**Negative-ion metabolites in blood plasma of hospitalized COVID-19 patients without sepsis**

Fasting EDTA plasma was collected within a day of hospital admission from adults with confirmed SARS-CoV-2 infection whose SOFA score was below 2, meaning they did not meet the Sepsis-3 criteria for organ dysfunction. Patients with signs of bacterial infection at admission were excluded. Small molecules were extracted with acetonitrile and measured by untargeted reverse-phase LC-MS in negative electrospray mode.

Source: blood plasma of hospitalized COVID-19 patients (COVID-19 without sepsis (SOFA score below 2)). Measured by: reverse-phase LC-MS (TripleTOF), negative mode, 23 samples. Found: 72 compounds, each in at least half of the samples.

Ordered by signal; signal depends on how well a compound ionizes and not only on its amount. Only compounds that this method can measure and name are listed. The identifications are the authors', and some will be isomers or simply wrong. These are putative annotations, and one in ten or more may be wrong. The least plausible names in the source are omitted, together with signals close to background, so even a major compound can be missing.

• LPC 16:0
• LPC 18:1
• Linoleic acid
• LPC 18:2
• LPE 18:2
• Uric acid
• LPE 20:4
• Docosahexaenoic acid
• Palmitic acid
• Arachidonic acid
• Dehydroepiandrosterone sulfate
• LPE 22:6
• Pyroglutamic acid
• Citric acid (tentative)
• LPE 18:0
• Glycochenodeoxycholic acid
• LPC 18:3
• LPE 18:1
• Glutamine
• Deoxycholic acid
• LPE 20:3
• EPA
• LPI 20:4
• 2-Hydroxyisobutyric acid
• 9-HODE
• Myristic acid
• Chenodeoxycholic acid
• LPC 16:1
• Citric acid
• FA 20:3
• Threonic acid
• Hypoxanthine
• LPC 14:0
• FA 22:4
• Uridine
• Ketoleucine
• Octadecanedioic acid
• LPE 16:0
• FA 18:1;O
• Cholic acid
• Pseudouridine
• 3-Methyl-2-oxovaleric acid
• FA 18:2;O
• Pantothenic acid
• FA 18:1;O2
• Lauric acid
• Taurocholic acid
• Hippuric acid
• Capric acid
• N-Acetylneuraminic acid
• Indolelactic acid
• gamma-Glu-Leu
• Tyrosine
• Dodecanedioic acid
• 4-Pyridoxic acid
• Glycocholic acid
• Xanthine
• Glycolithocholic acid
• Indole-3-carboxaldehyde
• CMPF
• Indoxyl sulfate
• FA 18:2;O2
• Indole-3-propionic acid — seen in 21 of 23
• Phenyllactic acid
• Isobutyrylglycine
• 2-Hydroxy-3-methylbutyric acid
• Sebacic acid
• Inosine
• 2-Hydroxyisocaproic acid
• Phenylacetylglycine
• Isovalerylglycine
• Acetaminophen — seen in 21 of 23

Lysophosphatidylcholines and lysophosphatidylethanolamines, especially LPC 16:0 and LPC 18:1, lead the list, followed by free polyunsaturated and saturated fatty acids such as linoleic, arachidonic, docosahexaenoic and palmitic acid. Uric acid, DHEA sulfate and several primary and secondary bile acids, including glycochenodeoxycholic, deoxycholic and chenodeoxycholic acid, are also prominent, as expected for circulating plasma. Because these were hospitalized patients, drug-derived compounds such as acetaminophen may reflect treatment rather than endogenous metabolism.